# PE 40:9

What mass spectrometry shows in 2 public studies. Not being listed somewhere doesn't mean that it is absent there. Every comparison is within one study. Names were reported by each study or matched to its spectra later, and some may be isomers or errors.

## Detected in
* copepodite (Calanus helgolandicus with Calanus finmarchicus)  1 study
* ovary (Mytilus edulis)  1 study
* testis (Mytilus edulis)  1 study

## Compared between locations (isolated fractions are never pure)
* Mytilus edulis | ovary vs testis | 12-fold lower (n=43)